Metabolites detected in whole fourth-instar Bombyx mori larvae (negative ion mode)

Whole silkworm larvae of the fluoride-tolerant strain XueSong KD were collected just before the fourth-instar molt, after being fed mulberry leaves soaked in either sodium fluoride solution or distilled water. Larvae were rinsed, frozen and extracted whole, so the gut and its contents are included along with all other tissues. Extracts were profiled by untargeted reverse-phase liquid chromatography and high-resolution mass spectrometry with negative-mode ionization, and the list combines both feeding groups.

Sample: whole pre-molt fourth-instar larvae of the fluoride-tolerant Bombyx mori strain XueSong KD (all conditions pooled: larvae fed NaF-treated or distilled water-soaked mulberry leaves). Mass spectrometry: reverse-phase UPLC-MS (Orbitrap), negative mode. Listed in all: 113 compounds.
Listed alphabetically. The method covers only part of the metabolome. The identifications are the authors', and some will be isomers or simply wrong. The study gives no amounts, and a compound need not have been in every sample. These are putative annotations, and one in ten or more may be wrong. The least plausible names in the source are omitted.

  2-Aminoadipic acid
  2-Hydroxyglutaric acid
  2-Isopropylmalic acid
  2-Oxobutanoic acid
  2-Oxoglutaric acid
  2-Phosphoglyceric acid
  3'-AMP
  3-Aminoisobutyric acid
  3-Hydroxy-3-methylglutaric acid
  3-Hydroxyanthranilic acid
  3-Hydroxybutyric acid
  3-Hydroxyisovaleric acid
  3-Methyl-2-oxobutanoic acid
  4-Acetamidobutanoic acid
  4-Hydroxyphenylacetic acid
  4-Hydroxyphenylpyruvic acid
  Ala-Asp
  Ala-Glu
  Alanine
  Allantoin
  AMP
  Arginine
  Asparagine
  Aspartic acid
  Caffeic acid
  CDP-choline
  Chlorogenic acid
  cis-Aconitic acid
  Citric acid
  Cysteine
  Deoxyguanosine
  Dimethylglycine
  DOPA
  dTMP
  FA 18:2;O2
  GABA
  Galactose
  Gln-Leu
  Glu-Leu
  Glu-Lys
  Glu-Pro
  Gluconic acid
  Glutamic acid
  Glutamine
  Glutaric acid
  Gly-Glu
  Gly-Gly
  Gly-His
  Gly-Leu
  Gly-Phe
  Gly-Ser
  Glyceric acid
  Glycerophosphoethanolamine
  Glycerophosphoric acid
  Glycine
  Histidine
  Hydroxyphenyllactic acid
  Indolelactic acid
  Inosine
  Isoxanthopterin
  Ketoleucine
  Kynurenic acid
  Lactic acid
  Lauric acid
  Leu-Val
  Leucine
  LPC 18:0
  LPC 18:1
  LPC 18:2
  LPC 18:3
  LPE 18:0
  LPG 18:1
  LPI 18
  LPS 18:1
  Lysine
  Malic acid
  Maltose
  Methionine sulfoxide
  Myristic acid
  N-Acetylglucosamine
  N-Acetylglucosamine 6-phosphate
  N-Acetylglutamic acid
  Oleic acid
  Ornithine
  Orotic acid
  Palmitic acid
  Palmitoleic acid
  Pantothenic acid
  Phenyllactic acid
  Proline
  Pseudouridine
  Pyroglutamic acid
  Quinic acid
  Riboflavin
  Ribose
  Serine
  Sorbitol
  Succinic acid
  Taurine
  Threonine
  Thymidine
  Trehalose
  Trehalose 6-phosphate
  Tryptophan
  Tyrosine
  UDP-glucuronic acid
  UDP-N-acetylglucosamine
  UMP
  Uracil
  Uric acid
  Uridine
  Valine
  Xanthine

Trehalose and trehalose 6-phosphate are both listed, consistent with trehalose being the main circulating sugar in insect hemolymph. Chlorogenic, caffeic and quinic acids are typical mulberry leaf phenolics and most likely come at least partly from the leaves in the gut. Uric acid, allantoin and xanthine reflect purine breakdown, the main route of nitrogen excretion in insects.